== Leaf metabolites in Arabidopsis cdk8 mutants versus wild type 72 hours after Pseudomonas syringae infection ==

Leaves of 5-week-old wild-type Col-0 plants and cdk8 T-DNA mutants were infiltrated with the virulent bacterial pathogen Pseudomonas syringae pv. tomato DC3000 and harvested 72 hours later. CDK8 is the kinase of the kinase module of Mediator, the co-regulator complex that relays signals from transcription factors to RNA polymerase II. cdk8 mutants are more susceptible to this pathogen than wild type. Metabolites were profiled by reverse-phase LC-MS in negative ion mode.

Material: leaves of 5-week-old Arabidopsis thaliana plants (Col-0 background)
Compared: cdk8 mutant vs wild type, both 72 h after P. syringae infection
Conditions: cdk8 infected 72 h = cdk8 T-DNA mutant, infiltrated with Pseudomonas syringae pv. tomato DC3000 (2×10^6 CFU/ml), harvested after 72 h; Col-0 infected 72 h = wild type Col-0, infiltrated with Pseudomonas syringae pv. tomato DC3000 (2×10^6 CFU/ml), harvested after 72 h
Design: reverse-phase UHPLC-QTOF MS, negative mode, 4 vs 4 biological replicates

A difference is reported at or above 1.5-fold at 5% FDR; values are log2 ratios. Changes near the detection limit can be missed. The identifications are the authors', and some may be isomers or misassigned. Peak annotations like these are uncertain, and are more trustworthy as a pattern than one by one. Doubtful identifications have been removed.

Of 33 compounds tested, 11 were higher and 3 lower in “cdk8 infected 72 h” than in “Col-0 infected 72 h”.

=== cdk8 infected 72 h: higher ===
Jasmonic acid: +1.9, 4/4 agree; 3-Hydroxyisovaleric acid: +1.7, 4/4 agree; Ketoleucine: +1.5, 4/4 agree; 2-Hydroxypalmitic acid: +1.1, 4/4 agree; Glucobrassicin: +1.1, 4/4 agree; Inosine: +1.0, 4/4 agree; Glutaric acid: +0.8, 4/4 agree; 7-epi-12-Hydroxyjasmonic acid glucoside: +0.8, 4/4 agree; Pimelic acid: +0.6, 4/4 agree; Pantothenic acid: +0.6, 4/4 agree; 2,4-Dihydroxybenzoic acid: +0.6, 4/4 agree.

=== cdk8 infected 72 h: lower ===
Aspartic acid: -1.1, 4/4 agree; Neoglucobrassicin: -0.9, 4/4 agree; Malic acid: -0.6, 4/4 agree.

Jasmonic acid and its hydroxylated glucoside are higher in the mutant, as are the indolic glucosinolate glucobrassicin and several branched-chain amino acid breakdown products such as ketoleucine and 3-hydroxyisovaleric acid. Neoglucobrassicin, aspartate and malate are lower. Because the mutant supports more bacterial growth, part of this difference may reflect more advanced disease rather than a direct effect of losing CDK8.